Title: Butyrylcarnitine

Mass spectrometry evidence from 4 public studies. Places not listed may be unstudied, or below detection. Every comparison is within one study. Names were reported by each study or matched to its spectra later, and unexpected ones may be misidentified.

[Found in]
- urine (Homo sapiens); 1 study
- blood (Homo sapiens); 1 study
- HepG2 cells (Homo sapiens); 1 study
- blood serum (Mus musculus); 1 study